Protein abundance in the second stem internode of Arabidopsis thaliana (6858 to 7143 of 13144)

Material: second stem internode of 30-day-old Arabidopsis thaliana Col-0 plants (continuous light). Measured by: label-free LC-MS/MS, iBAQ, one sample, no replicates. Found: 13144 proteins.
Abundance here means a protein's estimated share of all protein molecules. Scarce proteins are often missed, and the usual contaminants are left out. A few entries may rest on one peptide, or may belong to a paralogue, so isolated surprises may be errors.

| gene | description | amount (ppm) |
| --- | --- | --- |
| CSLG3 | Cellulose synthase-like protein G3 | 5 |
| AT1G79620 |  | 5 |
| ECI1 | Enoyl-CoA delta isomerase 1, peroxisomal | 5 |
| At1g14820 | AT1G14820 protein | 5 |
| SWI3C | SWI/SNF complex subunit SWI3C | 5 |
| At4g00670 | At4g00670 | 5 |
| KIN14E | Kinesin-like protein KIN-14E | 5 |
| UBC18 | Probable ubiquitin-conjugating enzyme E2 18 | 5 |
| At3g04890 | AT3G04890 protein | 5 |
| HIPP06 | Heavy metal-associated isoprenylated plant protein 6 | 5 |
| ZFN2 | Zinc finger CCCH domain-containing protein 26 | 5 |
| At4g14200 | Uncharacterized protein At4g14200 | 5 |
| CAF1-10 | Probable CCR4-associated factor 1 homolog 10 | 5 |
| At4g34730 | Probable ribosome-binding factor A, chloroplastic | 5 |
| At5g55140 | Large ribosomal subunit protein uL30m | 5 |
| ZDP | Polynucleotide 3'-phosphatase ZDP | 5 |
| At2g28450 | Zinc finger CCCH domain-containing protein 24 | 5 |
| At3g19310 | MAP3K protein kinase-like protein | 5 |
| IQD13 | Protein IQ-DOMAIN 13 | 5 |
| NUDT9 | Nudix hydrolase 9 | 5 |
| At4g25300 | SRG1-like protein | 5 |
| WDR12 | Ribosome biogenesis protein WDR12 homolog | 5 |
| At4g04180 | P-loop containing nucleoside triphosphate hydrolases superfamily protein | 5 |
| SMO2-2 | Methylsterol monooxygenase 2-2 | 5 |
| At2g02160 | Zinc finger CCCH domain-containing protein 17 | 5 |
| At4g03150 | Uncharacterized protein | 5 |
| CKA1 | Casein kinase II subunit alpha-1 | 5 |
| RBCX2 | Chaperonin-like RbcX protein 2, chloroplastic | 5 |
| CIPK12 | CBL-interacting serine/threonine-protein kinase 12 | 4.9 |
| At1g73460 | Uncharacterized protein At1g73460 | 4.9 |
| At4g04614 | At4g04614 | 4.9 |
| HCS1 | Biotin--protein ligase 1, chloroplastic | 4.9 |
| HMT3 | Homocysteine S-methyltransferase 3 | 4.9 |
| At1g18180 | 3-oxo-5-alpha-steroid 4-dehydrogenase (DUF1295) | 4.9 |
| WRKY25 | Probable WRKY transcription factor 25 | 4.9 |
| NUP107 | Nuclear pore complex protein NUP107 | 4.9 |
| At3g24315 | Sec20 C-terminal domain-containing protein | 4.9 |
| ALF4 | Aberrant root formation protein 4 | 4.9 |
| At5g49710 | At5g49710 | 4.9 |
| At2g37540 | NAD(P)-binding Rossmann-fold superfamily protein | 4.9 |
| At1g17030 | Uncharacterized protein At1g17030/F20D23_27 | 4.9 |
| CCR4-3 | Carbon catabolite repressor protein 4 homolog 3 | 4.9 |
| AT5G41020 |  | 4.9 |
| CRK1 | CDPK-related kinase 1 | 4.9 |
| CYP63 | Peptidyl-prolyl cis-trans isomerase CYP63 | 4.9 |
| At4g08940 | At4g08940 | 4.9 |
| FIGL1 | ATPase family AAA domain-containing protein FIGL1 | 4.9 |
| TYRAAT1 | Arogenate dehydrogenase 1, chloroplastic | 4.9 |
| ADF5 | Actin-depolymerizing factor 5 | 4.9 |
| At5g17165 | Late embryogenesis abundant protein At5g17165 | 4.9 |
| At1g71780 | WD repeat protein | 4.9 |
| RNL | tRNA ligase 1 | 4.9 |
| ALIS1 | ALA-interacting subunit 1 | 4.9 |
| CYP59 | Peptidyl-prolyl cis-trans isomerase CYP59 | 4.9 |
| At4g28210 | (thale cress) hypothetical protein | 4.9 |
| At4g28450 | DDB1- and CUL4-associated factor 13 | 4.9 |
| ACT8 | Actin-8 | 4.9 |
| GSTL1 | Glutathione S-transferase L1 | 4.9 |
| At1g13730 | At1g13730 | 4.9 |
| At1g54920 | Uncharacterized protein At1g54920 | 4.9 |
| RALFL32 | Protein RALF-like 32 | 4.9 |
| UBC6 | Ubiquitin-conjugating enzyme E2 6 | 4.9 |
| At3g14090 | Exocyst subunit Exo70 family protein | 4.9 |
| At2g21860 | At2g21860/F7D8.18 | 4.9 |
| RL2 | Protein RADIALIS-like 2 | 4.9 |
| PP2C42 | Probable protein phosphatase 2C 42 | 4.9 |
| SMU2 | Suppressor of mec-8 and unc-52 protein homolog 2 | 4.8 |
| SD11 | G-type lectin S-receptor-like serine/threonine-protein kinase SD1-1 | 4.8 |
| SPPL1 | Signal peptide peptidase-like 1 | 4.8 |
| CITRX | Thioredoxin-like protein CITRX, chloroplastic | 4.8 |
| ALA6 | Phospholipid-transporting ATPase 6 | 4.8 |
| B3GALT4 | Probable beta-1,3-galactosyltransferase 4 | 4.8 |
| At3g12640 | RNA binding (RRM/RBD/RNP motifs) family protein | 4.8 |
| EDR1 | Serine/threonine-protein kinase EDR1 | 4.8 |
| At5g10060 | Uncharacterized protein At5g10060 | 4.8 |
| PUP5 | Probable purine permease 5 | 4.8 |
| SWI3A | SWI/SNF complex subunit SWI3A | 4.8 |
| At1g78010 | TrmE-type G domain-containing protein | 4.8 |
| At2g34780 | Uncharacterized protein At2g34780 | 4.8 |
| HVA22F | HVA22-like protein f | 4.8 |
| At5g52180 | Dbj|BAA83359.1 | 4.8 |
| At2g32160 | carnosine N-methyltransferase | 4.8 |
| RLT3 | Homeobox-DDT domain protein RLT3 | 4.8 |
| At3g26360 | Ribosomal protein S21 family protein | 4.8 |
| AHK3 | Histidine kinase 3 | 4.8 |
| POT4 | Potassium transporter 4 | 4.8 |
| UBC23 | Probable ubiquitin-conjugating enzyme E2 23 | 4.8 |
| ARR1 | Two-component response regulator ARR1 | 4.8 |
| At5g56530 | Neprosin PEP catalytic domain-containing protein | 4.8 |
| At1g01630 | Putative polyphosphoinositide binding protein | 4.8 |
| ESP3 | Pre-mRNA-splicing factor ATP-dependent RNA helicase DEAH1 | 4.8 |
| At1g56230 | Enolase (DUF1399) | 4.8 |
| LCBK1 | Sphingoid long-chain bases kinase 1 | 4.8 |
| At1g18470 | RING-type domain-containing protein | 4.8 |
| ATG6 | Beclin-1-like protein | 4.8 |
| PPC6-1 | Probable protein phosphatase 2C 33 | 4.8 |
| FC1 | Ferrochelatase-1, chloroplastic/mitochondrial | 4.8 |
| MTACP1 | Acyl carrier protein 1, mitochondrial | 4.8 |
| At2g36480 | Uncharacterized protein At2g36480 | 4.7 |
| FGT1 | Protein FORGETTER 1 | 4.7 |
| At1g62730 | At1g62730 | 4.7 |
| AL2 | PHD finger protein ALFIN-LIKE 2 | 4.7 |
| At4g01330 | non-specific serine/threonine protein kinase | 4.7 |
| SAMBA | Protein SAMBA | 4.7 |
| At4g01037 | Protein WHAT'S THIS FACTOR 1 homolog, chloroplastic | 4.7 |
| At1g79720 | (thale cress) hypothetical protein | 4.7 |
| GSH3 | Probable glutamate dehydrogenase 3 | 4.7 |
| CRCK3 | Calmodulin-binding receptor-like cytoplasmic kinase 3 | 4.7 |
| STIPL1 | Septin and tuftelin-interacting protein 1 homolog 1 | 4.7 |
| PTAC3 |  | 4.7 |
| SCPL10 | Serine carboxypeptidase-like 10 | 4.7 |
| TAF4B | Transcription initiation factor TFIID subunit 4b | 4.7 |
| JJJ1 | DNAJ protein JJJ1 homolog | 4.7 |
| PRA1A3 | PRA1 family protein A3 | 4.7 |
| At1g53120 | RNA-binding S4 domain-containing protein | 4.7 |
| NAT5 | Nucleobase-ascorbate transporter 5 | 4.7 |
| At1g31410 | Uncharacterized protein At1g31410 | 4.7 |
| KIN14U | Kinesin-like protein KIN-14U | 4.7 |
| At2g44730 | Alcohol dehydrogenase transcription factor Myb/SANT-like family protein | 4.7 |
| EBP2 | Probable rRNA-processing protein EBP2 homolog | 4.7 |
| AT5G53670 |  | 4.7 |
| ENP1 | Bystin | 4.7 |
| ACS10 | Probable aminotransferase ACS10 | 4.7 |
| At1g03760 | Prefoldin chaperone subunit family protein | 4.7 |
| At5g63410 | Protein kinase domain-containing protein | 4.7 |
| At2g03270 | DNA helicase | 4.7 |
| BAM6 | Beta-amylase 6 | 4.7 |
| HAL3A | Phosphopantothenoylcysteine decarboxylase | 4.7 |
| SP1L2 | Protein SPIRAL1-like 2 | 4.7 |
| At2g16595 | Translocon-associated protein subunit alpha | 4.7 |
| EXPA10 | Expansin-A10 | 4.7 |
| PPC3 | Phosphoenolpyruvate carboxylase 3 | 4.7 |
| NOP2A | 25S rRNA (cytosine-C(5))-methyltransferase NOP2A | 4.7 |
| LRK10L-2.5 | LEAF RUST 10 DISEASE-RESISTANCE LOCUS RECEPTOR-LIKE PROTEIN KINASE-like 2.5 | 4.7 |
| AT1G07705 |  | 4.7 |
| At3g10210 | (thale cress) hypothetical protein | 4.7 |
| ARP9 | Actin-related protein 9 | 4.7 |
| PRP4 | Proline-rich protein 4 | 4.6 |
| PHT4;4 | Ascorbate transporter, chloroplastic | 4.6 |
| At5g11240 | Uncharacterized protein At5g11240 | 4.6 |
| POLD1 | DNA polymerase delta catalytic subunit | 4.6 |
| ING2 | PHD finger protein ING2 | 4.6 |
| CTF2A |  | 4.6 |
| PREP2 | Presequence protease 2, chloroplastic/mitochondrial | 4.6 |
| TON1A | Protein TONNEAU 1a | 4.6 |
| AT4G02720 |  | 4.6 |
| RUS1 | Protein root UVB sensitive 1, chloroplastic | 4.6 |
| At1g11200 | Organic solute transporter ostalpha protein (DUF300) | 4.6 |
| CYB561C | Probable transmembrane ascorbate ferrireductase 3 | 4.6 |
| SETH3 | Probable arabinose 5-phosphate isomerase | 4.6 |
| PDAT2 | Putative phospholipid:diacylglycerol acyltransferase 2 | 4.6 |
| FLA10 | Fasciclin-like arabinogalactan protein 10 | 4.6 |
| CYP71B15 | Bifunctional dihydrocamalexate synthase/camalexin synthase | 4.6 |
| At3g62920 | (thale cress) hypothetical protein | 4.6 |
| MBP2C | Protein MICROTUBULE BINDING PROTEIN 2C | 4.6 |
| SMP2 | Pre-mRNA-splicing factor SLU7-B | 4.6 |
| UGT72B3 | UDP-glycosyltransferase 72B3 | 4.6 |
| PAE10 | Pectin acetylesterase 10 | 4.6 |
| PMEI7 | Pectinesterase inhibitor 7 | 4.6 |
| CRR42 | Protein CHLORORESPIRATORY REDUCTION 42, chloroplastic | 4.6 |
| At3g27610 | At3g27610 | 4.6 |
| At3g51320 | Pentatricopeptide repeat-containing protein At3g51320 | 4.6 |
| At3g52900 | Uncharacterized protein | 4.6 |
| At2g36410 | Expressed protein | 4.6 |
| OFUT35 | O-fucosyltransferase 35 | 4.6 |
| ARP5 | Actin-related protein 5 | 4.6 |
| TYW1 | S-adenosyl-L-methionine-dependent tRNA 4-demethylwyosine synthase | 4.6 |
| ENODL8 | Early nodulin-like protein 8 | 4.6 |
| At4g36190 | At4g36190 | 4.6 |
| BLH9 | BEL1-like homeodomain protein 9 | 4.6 |
| SNL6 | Paired amphipathic helix protein Sin3-like 6 | 4.6 |
| At3g17300 | (thale cress) hypothetical protein | 4.6 |
| SQE3 | Squalene epoxidase 3 | 4.6 |
| At1g12160 | Flavin-containing monooxygenase FMO GS-OX-like 1 | 4.6 |
| ALA11 | Probable phospholipid-transporting ATPase 11 | 4.6 |
| AT4G39040 |  | 4.6 |
| At1g27435 | Uncharacterized protein | 4.6 |
| At4g10730 | Uncharacterized protein AT4g10730 | 4.6 |
| At2g15590 | Uncharacterized protein | 4.6 |
| NHL2 | NDR1/HIN1-like protein 2 | 4.6 |
| MEE4 | NADH dehydrogenase [ubiquinone] 1 alpha subcomplex subunit 13-A | 4.6 |
| RH51 | DEAD-box ATP-dependent RNA helicase 51 | 4.6 |
| At3g59390 | SREBP regulating gene protein | 4.6 |
| RER6 | Protein RETICULATA-RELATED 6, chloroplastic | 4.6 |
| PANK1 | Pantothenate kinase 1 | 4.6 |
| At3g12760 | Defective in cullin neddylation protein | 4.6 |
| At5g63280 | (thale cress) hypothetical protein | 4.5 |
| CYCH1-1 | Cyclin-H1-1 | 4.5 |
| OFUT31 | O-fucosyltransferase 31 | 4.5 |
| At4g25870 | At4g25870 | 4.5 |
| At3g45400 | Exostosin GT47 domain-containing protein | 4.5 |
| At2g43540 | At2g43540 | 4.5 |
| PAH2 | Phosphatidate phosphatase PAH2 | 4.5 |
| At1g60620 | DNA-directed RNA polymerases I and III subunit RPAC1 | 4.5 |
| At5g64730 | WD repeat domain-containing protein 83 | 4.5 |
| CYSTM12 | Protein CYSTEINE-RICH TRANSMEMBRANE MODULE 12 | 4.5 |
| ATL6 | E3 ubiquitin-protein ligase ATL6 | 4.5 |
| GGPPS9 | Geranylgeranyl pyrophosphate synthase 9, chloroplastic | 4.5 |
| MVP1 | Inactive GDSL esterase/lipase-like protein 25 | 4.5 |
| AT5G41470 |  | 4.5 |
| AT5G51260 |  | 4.5 |
| TBL14 | Protein trichome birefringence-like 14 | 4.5 |
| SCL33 | Serine/arginine-rich SC35-like splicing factor SCL33 | 4.5 |
| At5g19151 | Uncharacterized protein | 4.5 |
| At3g50270 | HXXXD-type acyl-transferase family protein | 4.5 |
| WRKY12 | Probable WRKY transcription factor 12 | 4.5 |
| GRIK1 | Serine/threonine-protein kinase GRIK1 | 4.5 |
| XPT | Xylulose 5-phosphate/phosphate translocator, chloroplastic | 4.5 |
| At2g39190 | ABC1 atypical kinase-like domain-containing protein | 4.5 |
| UBP5 | Ubiquitin carboxyl-terminal hydrolase 5 | 4.5 |
| CSLD3 | Cellulose synthase-like protein D3 | 4.5 |
| CALS3 | Callose synthase 3 | 4.5 |
| XI-1 | Myosin-5 | 4.5 |
| MSL6 | Mechanosensitive ion channel protein 6 | 4.5 |
| CYP71A23 | Cytochrome P450 71A23 | 4.5 |
| At1g73750 | Alpha/beta hydrolase family protein | 4.5 |
| At3g26990 | At3g26990 | 4.5 |
| At5g09890 | non-specific serine/threonine protein kinase | 4.5 |
| At3g09470 | UNC93-like protein 3 | 4.5 |
| At5g57345 | Uncharacterized protein At5g57345 | 4.5 |
| NANMT1 | Nicotinate N-methyltransferase 1 | 4.5 |
| RALF1 | Protein RALF-like 1 | 4.5 |
| At3g47010 | Glycosyl hydrolase family protein | 4.5 |
| At4g38150 | Pentatricopeptide repeat-containing protein At4g38150 | 4.5 |
| GNAT3 | GCN5-related N-acetyltransferase 3, chloroplastic | 4.5 |
| ndhD | NAD(P)H-quinone oxidoreductase chain 4, chloroplastic | 4.5 |
| GYRBC | DNA gyrase subunit B, chloroplastic | 4.5 |
| At3g15890 | PTI1-like tyrosine-protein kinase At3g15890 | 4.5 |
| GAPCP2 | Glyceraldehyde-3-phosphate dehydrogenase GAPCP2, chloroplastic | 4.5 |
| AT4G16100 |  | 4.5 |
| At5g41940 | Rab-GAP TBC domain-containing protein | 4.5 |
| UGT79B8 | UDP-glycosyltransferase 79B8 | 4.5 |
| At3g12080 | Uncharacterized protein At3g12080 | 4.5 |
| GPL1 | GLABROUS1 enhancer-binding protein-like 1 | 4.5 |
| JAL4 | Jacalin-related lectin 4 | 4.5 |
| At3g61770 | (thale cress) hypothetical protein | 4.5 |
| At3g22210 | At3g22210 | 4.5 |
| APK4 | Adenylyl-sulfate kinase 4, chloroplastic | 4.5 |
| At3g58640 | non-specific serine/threonine protein kinase | 4.5 |
| OHP1 | Light-harvesting complex-like protein OHP1, chloroplastic | 4.5 |
| AAO1 | Indole-3-acetaldehyde oxidase | 4.4 |
| At5g59460 | Scarecrow-like transcription factor 11 (SCL11) | 4.4 |
| At4g31210 | DNA topoisomerase | 4.4 |
| At4g23440 | Uncharacterized protein At4g23440 | 4.4 |
| At3g20800 | Cell differentiation protein RCD1 homolog | 4.4 |
| XI-H | Myosin-14 | 4.4 |
| PPC6-7 | Probable protein phosphatase 2C 73 | 4.4 |
| MSI5 | WD-40 repeat-containing protein MSI5 | 4.4 |
| PMEI9 | Pectinesterase inhibitor 9 | 4.4 |
| At4g35335 | CMP-sialic acid transporter 4 | 4.4 |
| MGP4 | UDP-D-xylose:L-fucose alpha-1,3-D-xylosyltransferase MGP4 | 4.4 |
| At3g60415 | Phosphoglycerate mutase family protein | 4.4 |
| MLO2 | MLO-like protein 2 | 4.4 |
| KIC | Calcium-binding protein KIC | 4.4 |
| At2g19385 | At2g19385 | 4.4 |
| At2g47540 | Pollen Ole e 1 allergen and extensin family protein | 4.4 |
| SAT2 | Serine acetyltransferase 2 | 4.4 |
| CID2 | Polyadenylate-binding protein-interacting protein 2 | 4.4 |
| SUMM2 | Disease resistance protein SUMM2 | 4.4 |
| VPS37-2 | Vacuolar protein-sorting-associated protein 37 homolog 2 | 4.4 |
| At1g31020 | Thioredoxin O2, mitochondrial | 4.4 |
| At4g39510 | (thale cress) hypothetical protein | 4.4 |
| CKL7 | Casein kinase 1-like protein 7 | 4.4 |
| TBL18 | Protein trichome birefringence-like 18 | 4.4 |
| AT5G64420 |  | 4.4 |
| CPSF30 | 30-kDa cleavage and polyadenylation specificity factor 30 | 4.4 |
| At1g79760 | 2-oxoglutarate (2OG) and Fe(II)-dependent oxygenase superfamily protein | 4.4 |
| At2g45750 | Probable methyltransferase PMT16 | 4.4 |
| At5g22200 | Late embryogenesis abundant (LEA) hydroxyproline-rich glycoprotein family | 4.4 |
| ABCI11 | ABC transporter I family member 11, chloroplastic | 4.4 |
| AT5G46870 |  | 4.4 |
| At1g14170 | F7A19.25 protein | 4.4 |
| DHU1 | Protein DWD HYPERSENSITIVE TO UV-B 1 | 4.4 |
| AT5G42860 |  | 4.4 |
| emb1273 |  | 4.4 |
| At4g32610 | Copper ion binding protein | 4.4 |
| DALL3 | Phospholipase A1-Igamma2, chloroplastic | 4.4 |
| HAG1 | Histone acetyltransferase GCN5 | 4.4 |
| At3g21600 | Senescence/dehydration-associated protein-like protein | 4.4 |
| ATG4A | Cysteine protease ATG4a | 4.4 |
| ABCG22 | ABC transporter G family member 22 | 4.4 |
| At5g15880 | At5g15880 | 4.4 |
| PEX19-2 | Peroxisome biogenesis protein 19-2 | 4.4 |
| KTN80.3 | Katanin p80 WD40 repeat-containing subunit B1 homolog KTN80.3 | 4.4 |
| At2g39670 | Radical SAM superfamily protein | 4.4 |
| At2g38680 | 5'-nucleotidase | 4.4 |